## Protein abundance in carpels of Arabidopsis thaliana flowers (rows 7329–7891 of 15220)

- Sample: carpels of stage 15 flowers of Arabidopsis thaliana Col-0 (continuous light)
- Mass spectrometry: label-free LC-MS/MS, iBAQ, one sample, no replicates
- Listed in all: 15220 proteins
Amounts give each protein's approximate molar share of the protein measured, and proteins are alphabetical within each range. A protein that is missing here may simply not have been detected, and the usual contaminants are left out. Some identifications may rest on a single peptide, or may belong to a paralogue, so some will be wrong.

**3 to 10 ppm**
gene	name
4CLL2	4-coumarate--CoA ligase-like 2
ABC1K1	Protein ACTIVITY OF BC1 COMPLEX KINASE 1, chloroplastic
ABCI10	ABC transporter I family member 10
ABI5	Protein ABSCISIC ACID-INSENSITIVE 5
ABIL3	Protein ABIL3
ACS12	Probable aminotransferase ACS12
ADF12	Actin-depolymerizing factor 12
ADO1	Adagio protein 1
ADT3	Arogenate dehydratase 3, chloroplastic
AER	NADPH-dependent oxidoreductase 2-alkenal reductase
AHA4	ATPase 4, plasma membrane-type
AHK3	Histidine kinase 3
AIB	Transcription factor ABA-INDUCIBLE bHLH-TYPE
ALA1	Phospholipid-transporting ATPase 1
ALC	Transcription factor ALC
ALG12	Dol-P-Man:Man(7)GlcNAc(2)-PP-Dol alpha-1,6-mannosyltransferase
AMC9	Metacaspase-9
AP2	Floral homeotic protein APETALA 2
APC4	Anaphase-promoting complex subunit 4
APF1	Aspartyl protease family protein 1
APR3	5'-adenylylsulfate reductase 3, chloroplastic
ARASP2	Probable membrane metalloprotease ARASP2, chloroplastic
ARPC1A	Actin-related protein 2/3 complex subunit 1A
At1g02020	Nitroreductase family protein
At1g02160	CHCH domain-containing protein
At1g03440	Leucine-rich repeat (LRR) family protein
At1g04000	F21M11.6 protein
At1g05785	Got1/Sft2-like vescicle transport protein family
At1g10865	Cytochrome C oxidase assembly factor
At1g11362	Plant invertase/pectin methylesterase inhibitor superfamily protein
At1g12070	At1g12070
At1g13160	Protein SDA1
At1g15230	Uncharacterized protein
At1g17520	Telomere repeat-binding factor 4
At1g19860	Zinc finger CCCH domain-containing protein 6
At1g19990	Nucleolin
At1g20670	Uncharacterized protein At1g20670
At1g21200	F16F4.11 protein
At1g21400	2-oxoisovalerate dehydrogenase subunit alpha 1, mitochondrial
At1g23205	(thale cress) hypothetical protein
At1g23220	Dynein light chain
At1g24160	Uncharacterized protein
At1g24240	At1g24240/F3I6_17
At1g26520	CobW C-terminal domain-containing protein
At1g28400	F3M18.16
At1g28570	GDSL esterase/lipase At1g28570
At1g30540	N-acetyl-D-glucosamine kinase
At1g31130	Polyadenylate-binding protein 1-B-binding protein
AT1G31870	
At1g33230	TMPIT-like protein
At1g33270	Patatin
At1g50325	Plant invertase/pectin methylesterase inhibitor superfamily protein
AT1G50950	
At1g51240	F11M15.10 protein
At1g53120	RNA-binding S4 domain-containing protein
At1g54530	EF-hand domain-containing protein
At1g55560	(thale cress) hypothetical protein
At1g56140	Probable LRR receptor-like serine/threonine-protein kinase At1g56140
At1g58025	DNA-binding bromodomain-containing protein
At1g58110	Basic-leucine zipper (BZIP) transcription factor family protein
At1g59960	NADP-dependent oxidoreductase domain-containing protein
At1g61690	At1g61690
AT1G62085	
At1g62600	Flavin-containing monooxygenase FMO GS-OX-like 4
At1g63830	PLAC8 family protein
At1g64500	F1N19.7
At1g65230	Transmembrane protein, putative (DUF2358)
At1g66900	(thale cress) hypothetical protein
At1g67250	(thale cress) hypothetical protein
At1g70540	Uncharacterized protein At1g70540
At1g71180	Probable 3-hydroxyisobutyrate dehydrogenase-like 3, mitochondrial
At1g73090	Uncharacterized protein At1g73090
At1g73110	Ribulose bisphosphate carboxylase/oxygenase activase, chloroplastic
At1g73390	At1g73390
At1g73930	AT1G73930 protein
At1g74320	Probable choline kinase 2
At1g76760	Thioredoxin Y1, chloroplastic
At1g77700	Pathogenesis-related thaumatin superfamily protein
At1g78140	Uncharacterized methyltransferase At1g78140, chloroplastic
At1g80540	Envelope glycoprotein B
At1g80720	At1g80720
At1g80940	F23A5.30 protein
At2g02720	Probable pectate lyase 6
At2g02780	Probable LRR receptor-like serine/threonine-protein kinase At2g02780
At2g03420	Uncharacterized protein At2g03420
At2g05260	(thale cress) hypothetical protein
At2g05310	Transmembrane protein
At2g15240	At2g15240/F15A23.2
At2g17350	At2g17350
At2g18520	Pentatricopeptide repeat-containing protein At2g18520, mitochondrial
At2g18940	Pentatricopeptide repeat-containing protein At2g18940, chloroplastic
At2g20010	Gls protein (DUF810)
At2g20550	AT2G20550 protein
At2g20597	Plant thionin family protein
At2g20710	Pentatricopeptide repeat-containing protein At2g20710, mitochondrial
At2g21727	ECA1 gametogenesis family protein (DUF784)
At2g22805	Putative defensin-like protein 189
At2g25560	At2g25560/F13B15.22
At2g25620	Probable protein phosphatase 2C 22
At2g25740	Protein cereblon
At2g25760	non-specific serine/threonine protein kinase
At2g26110	Uncharacterized protein At2g26110
At2g26200	Methyltransferase type 12 domain-containing protein
At2g29210	Putative proline-rich protein
At2g29300	Tropinone reductase homolog At2g29300
At2g29320	Tropinone reductase homolog At2g29320
At2g31130	Uncharacterized protein
AT2G34890	
At2g35430	Zinc finger CCCH domain-containing protein 28
At2g35736	Uncharacterized protein
At2g35800	EF-hand domain-containing protein
At2g36630	Sulfite exporter TauE/SafE family protein 4
At2g37160	Uncharacterized protein At2g37160
At2g37540	NAD(P)-binding Rossmann-fold superfamily protein
At2g38430	DUF7903 domain-containing protein
At2g38680	5'-nucleotidase
At2g38870	Protease inhibitor
At2g39190	ABC1 atypical kinase-like domain-containing protein
At2g40630	Uncharacterized conserved protein (UCP030365)
At2g40780	Nucleic acid-binding, OB-fold-like protein
At2g41040	Uncharacterized methyltransferase At2g41040, chloroplastic
At2g42395	At2g42395
At2g42930	At2g42930
At2g44510	Protein BCCIP homolog
At2g44580	Zinc ion binding protein
At2g44970	Uncharacterized protein At2g44970
At2g45460	SMAD/FHA domain-containing protein
At2g45630	Putative glycerate dehydrogenase
At2g46560	Uncharacterized protein At2g46560
At3g01810	Uncharacterized protein At3g01810
At3g03090	D-xylose-proton symporter-like 1
At3g03305	Putative metallophosphoesterase At3g03305
At3g05150	Sugar transporter ERD6-like 8
At3g05480	RAD9
At3g05570	At3g05570
At3g05975	Late embryogenesis abundant protein LEA-2 subgroup domain-containing protein
At3g06330	RING/U-box superfamily protein
At3g08890	DUF538 family protein
At3g09800	Coatomer subunit zeta-2
At3g10210	(thale cress) hypothetical protein
At3g11420	Uncharacterized protein
At3g11880	AT3g11880/F26K24_17
AT3G11950	
At3g12860	Nucleolar protein 56
At3g13700	RNA-binding (RRM/RBD/RNP motifs) family protein
At3g15080	RNA exonuclease 4
At3g16560	Probable protein phosphatase 2C 40
At3g17365	S-adenosyl-L-methionine-dependent methyltransferases superfamily protein
At3g19870	AP-5 complex subunit beta-like protein
At3g21100	RNA-binding (RRM/RBD/RNP motifs) family protein
At3g21300	Uncharacterized protein At3g21300
At3g21610	Acid phosphatase/vanadium-dependent haloperoxidase-related protein
At3g23540	Serine aminopeptidase S33 domain-containing protein
At3g23910	HAPp48,5 protein
At3g24570	Peroxisomal membrane 22 kDa (Mpv17/PMP22) family protein
AT3G26780	
At3g26960	Pollen Ole e 1 allergen and extensin family protein
At3g28770	Transmembrane protein, putative (DUF1216)
At3g29170	(thale cress) hypothetical protein
AT3G30387	
At3g42950	Polygalacturonase
At3g45630	Uncharacterized protein
At3g48120	Serine/arginine-rich splicing factor
At3g48800	(thale cress) hypothetical protein
At3g49000	DNA-directed RNA polymerase III subunit RPC3
At3g49725	GTP-binding protein At3g49725, chloroplastic
At3g52760	Protein YIP
At3g53470	2,3-bisphosphoglycerate-independent phosphoglycerate mutase
At3g53830	Regulator of chromosome condensation (RCC1) family protein
At3g53980	(thale cress) hypothetical protein
At3g54080	Legume lectin domain-containing protein
At3g54130	Ataxin-3 homolog
At3g54350	(thale cress) hypothetical protein
At3g54680	AT3g54680/T5N23_40
At3g54980	Pentatricopeptide repeat-containing protein At3g54980, mitochondrial
At3g55160	(thale cress) hypothetical protein
At3g55350	Protein ALP1-like
At3g56680	Single-stranded nucleic acid binding R3H protein
At3g59040	Pentatricopeptide repeat-containing protein At3g59040
At4g00165	Putative lipid-binding protein At4g00165
At4g01210	Uncharacterized protein AT4g01210
At4g01700	Glycoside hydrolase family 19 catalytic domain-containing protein
At4g03945	Plant invertase/pectin methylesterase inhibitor superfamily protein
At4g05150	Uncharacterized protein AT4g05150
At4g06744	Uncharacterized protein At4g06744
AT4G10030	
At4g10730	Uncharacterized protein AT4g10730
At4g14096	F-box/LRR-repeat protein At4g14096
AT4G16100	
At4g16146	cAMP-regulated phosphoprotein 19-related protein
At4g16230	GDSL esterase/lipase At4g16230
At4g17540	Uncharacterized protein
At4g20040	AT4g20040/F18F4_140
At4g21770	RNA pseudouridine synthase 6, chloroplastic
At4g22320	Golgin family A protein
At4g22390	F-box protein At4g22390
At4g23330	BLOC-1-related complex subunit 6 C-terminal helix domain-containing protein
At4g23350	Transmembrane protein, putative (DUF239)
At4g24810	Uncharacterized protein At4g24810
AT4G25150	
At4g26190	Uncharacterized protein At4g26190
At4g27390	Uncharacterized protein AT4g27390
At4g28775	Uncharacterized protein
At4g28780	GDSL esterase/lipase At4g28780
At4g28830	Methyltransferase-like protein 5
At4g30100	P-loop containing nucleoside triphosphate hydrolases superfamily protein
At4g30620	Nucleoid-associated protein At4g30620, chloroplastic
At4g31350	Core-2/I-branching beta-1,6-N-acetylglucosaminyltransferase family protein
At4g33080	non-specific serine/threonine protein kinase
At4g35335	CMP-sialic acid transporter 4
At4g35500	non-specific serine/threonine protein kinase
At4g36010	Pathogenesis-related thaumatin superfamily protein
At4g36530	AT4G36530 protein
At4g38670	Thaumatin-like protein
At4g39000	Endoglucanase 23
At5g01090	Concanavalin A-like lectin family protein
At5g01460	LIMR family protein At5g01460
At5g03900	Uncharacterized protein At5g03900, chloroplastic
At5g04070	At5g04070
At5g04440	(thale cress) hypothetical protein
At5g05570	V-SNARE coiled-coil homology domain-containing protein
At5g06240	Emb2735
At5g06350	TEX10-like TPR repeats domain-containing protein
At5g07860	HXXXD-type acyl-transferase family protein
At5g07900	(thale cress) hypothetical protein
At5g07970	Uncharacterized protein At5g07970
AT5G07980	
At5g10710	Uncharacterized protein AT5g10710
AT5G11480	
At5g11760	(thale cress) hypothetical protein
At5g12440	Zinc finger CCCH domain-containing protein 55
At5g13200	GEM-like protein 5
At5g14285	TLC domain-containing protein At5g14285
At5g15025	Paired amphipathic helix Sin3-like protein
At5g15880	At5g15880
At5g16010	3-oxo-5-alpha-steroid 4-dehydrogenase family protein
At5g16150	Plastidic glucose transporter 4
At5g16453	Defensin-like protein 24
At5g17670	GPI inositol-deacylase
AT5G17930	
At5g18460	Neprosin PEP catalytic domain-containing protein
At5g19230	Uncharacterized GPI-anchored protein At5g19230
At5g19590	(thale cress) hypothetical protein
At5g20130	(thale cress) hypothetical protein
At5g20180	Ribosomal protein
At5g20560	glucan endo-1,3-beta-D-glucosidase
At5g24450	Transcription factor IIIC, subunit 5
At5g25500	Exosome complex exonuclease
At5g27495	Defensin-like protein 113
At5g27560	DUF1995 domain protein, putative (DUF1995)
AT5G36739	
AT5G37480	
At5g38060	Carboxypeptidase
At5g38990	Probable receptor-like protein kinase At5g38990
At5g39840	DExH-box ATP-dependent RNA helicase DExH18, mitochondrial
At5g39880	Transmembrane protein
At5g40640	Transmembrane protein
At5g41050	(thale cress) hypothetical protein
AT5G44080	
At5g45960	GDSL esterase/lipase At5g45960
At5g49110	Fanconi anemia group I-like protein
At5g49215	Pectin lyase-like superfamily protein
At5g49900	Non-lysosomal glucosylceramidase
At5g50040	Pectinesterase inhibitor domain-containing protein
AT5G50650	
At5g52380	CCHC-type domain-containing protein
At5g52980	ATPase, vacuolar ER assembly factor, Vma12
At5g53770	polynucleotide adenylyltransferase
At5g54530	Transmembrane protein
At5g55050	GDSL esterase/lipase At5g55050
At5g56420	F-box/FBD/LRR-repeat protein At5g56420
At5g58782	Dehydrodolichyl diphosphate synthase 4
At5g58800	Probable NAD(P)H dehydrogenase (quinone) FQR1-like 3
AT5G59770	
At5g61310	Probable cytochrome c oxidase subunit 5C-3
At5g61530	Uncharacterized Rho GTPase-activating protein At5g61530
At5g62950	DNA-directed RNA polymerase III subunit RPC9
At5g63260	Zinc finger CCCH domain-containing protein 67
At5g64830	Programmed cell death protein 2 C-terminal domain-containing protein
At5g64850	(thale cress) hypothetical protein
At5g64970	Probable mitochondrial adenine nucleotide transporter BTL3
At5g65540	Transcription initiation factor TFIID subunit
At5g66010	RRM domain-containing protein
At5g66560	BTB/POZ domain-containing protein At5g66560
At5g67290	Uncharacterized protein At5g67290
ATC401	Pentatricopeptide repeat-containing protein At5g21222
ATG18F	Autophagy-related protein 18f
ATG8G	Autophagy-related protein 8g
ATL48	RING-H2 finger protein ATL48
ATP6-2	ATP synthase subunit a-2
ATR3	NADPH-dependent diflavin oxidoreductase 1
AUG3	AUGMIN subunit 3
B''ALPHA	Serine/threonine protein phosphatase 2A regulatory subunit B''alpha
B3GALT7	Beta-1,3-galactosyltransferase 7
BAG2	BAG family molecular chaperone regulator 2
BAGP1	BAG-associated GRAM protein 1
BEN1	Protein BRI1-5 ENHANCED 1
BGAL4	Beta-galactosidase 4
BHLH13	Transcription factor bHLH13
BPC2	Protein BASIC PENTACYSTEINE2
BRCC36B	
BSK6	Serine/threonine-protein kinase BSK6
BSK8	Serine/threonine-protein kinase BSK8
BTAF1	TATA-binding protein-associated factor BTAF1
CAF1-10	Probable CCR4-associated factor 1 homolog 10
CAMTA4	Calmodulin-binding transcription activator 4
CAMTA6	Calmodulin-binding transcription activator 6
CAT8	Cationic amino acid transporter 8, vacuolar
CBSCBSPB1	CBS domain-containing protein CBSCBSPB1
CCC1	Cation-chloride cotransporter 1
CCR4-6	Carbon catabolite repressor protein 4 homolog 6
CENPC	Centromere protein C
CER16	Protein ECERIFERUM 16
CIP111	Calmodulin-interacting protein 111
CLC-G	Putative chloride channel-like protein CLC-g
CNX2	GTP 3',8-cyclase, mitochondrial
CPI1	Cycloeucalenol cycloisomerase
CPK7	Calcium-dependent protein kinase 7
CRK8	CDPK-related kinase 8
CRRSP18	Cysteine-rich repeat secretory protein 18
CSTF50	Cleavage stimulation factor subunit 50
CSTF77	Cleavage stimulation factor subunit 77
CSY3	Citrate synthase 3, peroxisomal
CTF2B	
CXE20	Carboxylesterase 20
CXXS1	Thioredoxin-like protein CXXS1
CYP71B22	Cytochrome P450 71B22
CYP72A7	
CYP76C1	Cytochrome P450 76C1
CYP96A1	
D6PKL1	Serine/threonine-protein kinase D6PKL1
D6PKL2	Serine/threonine-protein kinase D6PKL2
DCL3	Endoribonuclease Dicer homolog 3
DHFS	Dihydrofolate synthetase
DIN4	2-oxoisovalerate dehydrogenase subunit beta 2, mitochondrial
DIR14	Dirigent protein 14
DIR7	Dirigent protein 7
DIT2-2	Dicarboxylate transporter 2.2, chloroplastic
DJ1F	DJ-1 protein homolog F
DOF4.6	Dof zinc finger protein DOF4.6
DPB2	DNA polymerase epsilon subunit B
DSPTP1B	Dual specificity protein phosphatase 1B
DTX29	Protein DETOXIFICATION 29
DTX39	Protein DETOXIFICATION 39
DWA2	WD repeat-containing protein DWA2
E2FA	Transcription factor E2FA
EAP3	Protein ENDOPLASMIC RETICULUM-ARRESTED PEN3
EFR	LRR receptor-like serine/threonine-protein kinase EFR
EMB2756	
ENAP2	Trihelix transcription factor ENAP2
EREL1	PX domain-containing protein EREL1
ETL1	Protein CHROMATIN REMODELING 19
EXPB5	Expansin-B5
EYA	Protein phosphatase EYA
FAH1	Dihydroceramide fatty acyl 2-hydroxylase FAH1
FAS2	Chromatin assembly factor 1 subunit FAS2
FBL15	F-box/LRR-repeat protein 15
FBP1	Folate-binding protein 1
FH7	Formin-like protein 7
FK	Delta(14)-sterol reductase
FKBP16-1	Peptidyl-prolyl cis-trans isomerase FKBP16-1, chloroplastic
FLA18	Fasciclin-like arabinogalactan protein 18
FLXL3	Protein FLX-like 3
FMOGS-OX4	Flavin-containing monooxygenase FMO GS-OX4
FRS3	Protein FAR1-RELATED SEQUENCE 3
FUT3	Fucosyltransferase 3
GAE2	UDP-glucuronate 4-epimerase 2
GC2	Golgin candidate 2
GCP4	Gamma-tubulin complex component 4
GDP1	G-patch domain-containing protein 1
GET3C	ATPase GET3C
GFL	109 kDa U5 small nuclear ribonucleoprotein component GFL
GGCT2;2	Gamma-glutamylcyclotransferase 2-2
GINS2	DNA replication complex GINS protein PSF2
GK3	Guanylate kinase 3, chloroplastic
GMI1	Structural maintenance of chromosomes flexible hinge domain-containing protein GMI1
GOS11	Golgi SNAP receptor complex member 1-1
GSTU27	Glutathione S-transferase U27
GTE1	Transcription factor GTE1
GULLO1	Probable L-gulonolactone oxidase 1
GYRBC	DNA gyrase subunit B, chloroplastic
HAB1	Protein phosphatase 2C 16
HCF173	Protein HIGH CHLOROPHYLL FLUORESCENCE PHENOTYPE 173, chloroplastic
HDG2	Homeobox-leucine zipper protein HDG2
HHP4	Heptahelical transmembrane protein 4
HMG1	3-hydroxy-3-methylglutaryl-coenzyme A reductase 1
HRD1A	ERAD-associated E3 ubiquitin-protein ligase HRD1A
HSCB	Iron-sulfur cluster co-chaperone protein HscB homolog
HSFA1D	Heat stress transcription factor A-1d
HSFB2B	Heat stress transcription factor B-2b
HSPRO1	Nematode resistance protein-like HSPRO1
IQD5	Protein IQ-DOMAIN 5
JMJ21	Lysine-specific demethylase JMJ21
JMJ22	Arginine-specific demethylase JMJ22
JMJ27	Lysine-specific demethylase JMJ27
KCS12	3-ketoacyl-CoA synthase 12
KCS3	3-ketoacyl-CoA synthase 3
KEA3	K(+) efflux antiporter 3, chloroplastic
KIN4A	Kinesin-like protein KIN-4A
KNAT3	Homeobox protein knotted-1-like 3
LCB2b	Long chain base biosynthesis protein 2b
LCR36	Defensin-like protein 155
LCR4	Putative defensin-like protein 148
LD	Homeobox protein LUMINIDEPENDENS
LIP1P	Lipoyl synthase, chloroplastic
LOH1	Ceramide synthase LOH1
LPCAT2	Lysophospholipid acyltransferase 2
LWD2	WD repeat-containing protein LWD2
MAN3	Mannan endo-1,4-beta-mannosidase 3
MBD9	Methyl-CpG-binding domain-containing protein 9
MCD1	Protein MULTIPLE CHLOROPLAST DIVISION SITE 1
MED30	Mediator of RNA polymerase II transcription subunit 30
MIK2	MDIS1-interacting receptor like kinase 2
MIS12	Protein MIS12 homolog
ML4	Protein MEI2-like 4
MNM1	Protein METABOLIC NETWORK MODULATOR 1
MPK18	Mitogen-activated protein kinase 18
MPK9	Mitogen-activated protein kinase 9
MSRA1	Peptide methionine sulfoxide reductase A1
MYC2	Transcription factor MYC2
NAGS1	Probable amino-acid acetyltransferase NAGS1, chloroplastic
NDA1	Internal alternative NAD(P)H-ubiquinone oxidoreductase A1, mitochondrial
NDA2	Internal alternative NAD(P)H-ubiquinone oxidoreductase A2, mitochondrial
ndhK	NAD(P)H-quinone oxidoreductase subunit K, chloroplastic
NDX	Nodulin homeobox
NEDP1	NEDD8-specific protease 1
NET1D	Protein NETWORKED 1D
NFYA1	Nuclear transcription factor Y subunit A-1
NFYB3	Nuclear transcription factor Y subunit B-3
NGA1	B3 domain-containing transcription factor NGA1
NHL1	NDR1/HIN1-like protein 1
NHL2	NDR1/HIN1-like protein 2
NOP2B	26S rRNA (cytosine-C(5))-methyltransferase NOP2B
NPSN12	Novel plant SNARE 12
NRPB6B	DNA-directed RNA polymerases II and V subunit 6B
NRPC1	DNA-directed RNA polymerase III subunit 1
NUDT20	Nudix hydrolase 20, chloroplastic
OCT6	Organic cation/carnitine transporter 6
OFUT16	O-fucosyltransferase 16
OGG1	N-glycosylase/DNA lyase OGG1
OPR2	12-oxophytodienoate reductase 2
OPT3	Oligopeptide transporter 3
ORC2	Origin of replication complex subunit 2
OTU4	OVARIAN TUMOR DOMAIN-containing deubiquitinating enzyme 4
PAB3	Polyadenylate-binding protein 3
PAH2	Phosphatidate phosphatase PAH2
PAT09	Probable protein S-acyltransferase 9
PAT14	Probable protein S-acyltransferase 14
PBL1	Probable serine/threonine-protein kinase PBL1
PBL27	Serine/threonine-protein kinase PBL27
PBRP1	Plant-specific TFIIB-related protein 1
PER33	Peroxidase 33
PHL	Protein PHYTOCHROME-DEPENDENT LATE-FLOWERING
PHL3	Protein PHR1-LIKE 3
PHL7	Myb family transcription factor PHL7
PHR1	Protein PHOSPHATE STARVATION RESPONSE 1
PIN3	Auxin efflux carrier component 3
PIP5K8	Phosphatidylinositol 4-phosphate 5-kinase 8
PLC4	Phosphoinositide phospholipase C 4
PLDBETA1	Phospholipase D beta 1
PLIM2B	LIM domain-containing protein PLIM2b
PMP22	Peroxisomal membrane protein PMP22
PMR6	Probable pectate lyase 13
POLIB	DNA polymerase I B, chloroplastic/mitochondrial
PP16-1	16 kDa phloem protein 1
PP2C64	Probable protein phosphatase 2C 64
PPC3	Phosphoenolpyruvate carboxylase 3
PPC6-6	Probable protein phosphatase 2C 1
PPD2	PsbP domain-containing protein 2, chloroplastic
PPD3	PsbP domain-containing protein 3, chloroplastic
PPRD2	Polyprenal reductase 2
PRORP3	Proteinaceous RNase P 3
PRP40B	Pre-mRNA-processing protein 40B
PRR1	Pinoresinol reductase 1
PRT1	E3 ubiquitin-protein ligase PRT1
PTI13	PTI1-like tyrosine-protein kinase 3
PUB13	U-box domain-containing protein 13
PYG7	Tetratricopeptide repeat domain-containing protein PYG7, chloroplastic
PYRR	Riboflavin biosynthesis protein PYRR, chloroplastic
QQT1	GPN-loop GTPase QQT1
QS	Quinolinate synthase, chloroplastic
RABH1E	Ras-related protein RABH1e
RAP	RAP domain-containing protein, chloroplastic
RBP47C'	Polyadenylate-binding protein RBP47C'
RD29A	Low-temperature-induced 78 kDa protein
RDM3	Protein RNA-directed DNA methylation 3
REC3	Protein REDUCED CHLOROPLAST COVERAGE 3
RFS5	Probable galactinol--sucrose galactosyltransferase 5
RGLG4	E3 ubiquitin-protein ligase RGLG4
RLK	
RLP44	Receptor-like protein 44
RNL	tRNA ligase 1
RNR2A	Ribonucleoside-diphosphate reductase small chain A
RPL12A	Large ribosomal subunit protein uL11z
RPT6B	26S proteasome regulatory subunit 8 homolog B
RRA2	Arabinosyltransferase RRA2
RS40	Serine/arginine-rich splicing factor RS40
RST1	Protein RST1
RUG3	RCC1 domain-containing protein RUG3, mitochondrial
RUS1	Protein root UVB sensitive 1, chloroplastic
RUS2	Protein root UVB sensitive 2, chloroplastic
RUS6	Protein root UVB sensitive 6
SAG21	Protein SENESCENCE-ASSOCIATED GENE 21, mitochondrial
SAP2	Zinc finger A20 and AN1 domain-containing stress-associated protein 2
SAT32	
SBT4.14	Subtilisin-like protease SBT4.14
SBT5.6	Subtilisin-like protease SBT5.6
SCPL27	Serine carboxypeptidase-like 27
SDH4	Succinate dehydrogenase subunit 4, mitochondrial
SEC1A	Berberine bridge enzyme-like 1
SEC5B	Exocyst complex component SEC5B
SIN2	Short integuments 2, mitochondrial
SLK1	Probable transcriptional regulator SLK1
SMP1	Pre-mRNA-splicing factor SLU7-A
SNL3	Paired amphipathic helix protein Sin3-like 3
SP1L5	Protein SPIRAL1-like 5
SPH7	S-protein homolog 7
SPHK1	Sphingosine kinase 1
SPI	Protein SPIRRIG
SPL1	Squamosa promoter-binding-like protein 1
SPL8	Squamosa promoter-binding-like protein 8
SPPL4	Signal peptide peptidase-like 4
SULTR3;5	Probable sulfate transporter 3.5
SWEETIE	Protein SWEETIE
SYP42	Syntaxin-42
TAF6B	Transcription initiation factor TFIID subunit 6b
TAF7	Transcription initiation factor TFIID subunit 7
TCP9	Transcription factor TCP9
TED7	Protein TRACHEARY ELEMENT DIFFERENTIATION-RELATED 7
TFB1-1	General transcription and DNA repair factor IIH subunit TFB1-1
TGD1	Protein TRIGALACTOSYLDIACYLGLYCEROL 1, chloroplastic
THO5A	THO complex subunit 5A
TOC90	Translocase of chloroplast 90, chloroplastic
TOM2AH3	Tetraspanin-19
TPS8	Probable alpha,alpha-trehalose-phosphate synthase [UDP-forming] 8
TPS9	Probable alpha,alpha-trehalose-phosphate synthase [UDP-forming] 9
TPST	Protein-tyrosine sulfotransferase
TRI	Tropinone reductase homolog At2g29330
TRX1	Thioredoxin H1
TRZ2	tRNase Z TRZ2, chloroplastic
UBC16	Probable ubiquitin-conjugating enzyme E2 16
UGT71C5	UDP-glycosyltransferase 71C5
UGT79B7	UDP-glycosyltransferase 79B7
UGT84A3	UDP-glycosyltransferase 84A3
UKL3	Uridine kinase-like protein 3
URE	Urease
URGT1	UDP-rhamnose/UDP-galactose transporter 1
VAD1	Protein VASCULAR ASSOCIATED DEATH 1, chloroplastic
VPS20.1	Vacuolar protein sorting-associated protein 20 homolog 1
VPS28-1	Vacuolar protein sorting-associated protein 28 homolog 1
VPS32.1	Vacuolar protein sorting-associated protein 32 homolog 1
WAT1	Protein WALLS ARE THIN 1
WDS	WD repeat-containing protein WDS homolog
WIP3	WPP domain-interacting protein 3
WNK6	Probable serine/threonine-protein kinase WNK6
WRKY18	WRKY transcription factor 18
WSD2	Wax ester synthase/diacylglycerol acyltransferase 2
XBAT35	Putative E3 ubiquitin-protein ligase XBAT35
XK1	D-ribulose kinase
XTH32	Probable xyloglucan endotransglucosylase/hydrolase protein 32
YAK1	Dual specificity protein kinase YAK1 homolog
YLMG1-1	YlmG homolog protein 1-1, chloroplastic
YSL4	Probable metal-nicotianamine transporter YSL4